Metabolites in articular cartilage of aged male mice, negative-ion LC-MS

Articular cartilage was collected from 18-month-old wild-type male mice and profiled by untargeted reverse-phase LC-MS in negative-ion mode. The animals were littermate controls in a study of Parkin (Prkn) knockout mice. Parkin is an E3 ubiquitin ligase involved in mitochondrial quality control and energy metabolism, and spontaneous age-related osteoarthritis develops in mice of this age. Contrary to Parkin's usual protective role, its ablation in this study shifted cartilage metabolism from oxidative phosphorylation toward glycolysis and lessened age-related osteoarthritis.

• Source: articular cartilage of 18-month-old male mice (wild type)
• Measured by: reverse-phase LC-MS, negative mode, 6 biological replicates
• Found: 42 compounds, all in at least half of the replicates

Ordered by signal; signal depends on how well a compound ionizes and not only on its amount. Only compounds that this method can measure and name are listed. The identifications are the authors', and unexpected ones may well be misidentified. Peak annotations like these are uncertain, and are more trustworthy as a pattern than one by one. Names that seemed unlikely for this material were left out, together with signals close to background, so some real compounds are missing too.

• LPC 18:1
• FA 20:4
• Docosahexaenoic acid
• LPC 16:1
• LPE 22:6
• 13-HODE
• Docosapentaenoic acid
• LPC 17:0
• Glutamic acid
• EPA
• Pyroglutamic acid
• Glutamine
• Adrenic acid
• Azelaic acid
• Citric acid
• Tyrosine
• alpha-Linolenic acid
• UDP-N-acetylgalactosamine
• 9-OxoODE
• PC 16:0_18:2
• LPE 22:5
• PC 18:1_18:1
• Phenol sulfate
• 12,13-DiHOME
• PC 16:0_16:0
• Indoxyl sulfate
• LPE 16:0
• Suberic acid
• PE P-18:0/20:4
• PE 18:0_20:4
• 3-Methyl-2-oxovaleric acid
• 4-Hydroxyphenyllactic acid
• Stearic acid
• Histidine
• PE 18:1_18:1
• Sebacic acid
• p-Cresol sulfate
• PE P-18:0/22:6
• Myristic acid
• Xanthosine
• 9,10-DiHOME
• Heptadecanoic acid

Lysophosphatidylcholines and free polyunsaturated fatty acids lead the list, including arachidonic acid, docosahexaenoic acid, docosapentaenoic acid and EPA. Linoleate oxidation products such as 13-HODE, 9-OxoODE and the DiHOMEs are also detected. Gut microbial conjugates such as indoxyl sulfate, p-cresol sulfate and phenol sulfate circulate in blood, so they probably reflect blood or synovial fluid that came with the small joint samples.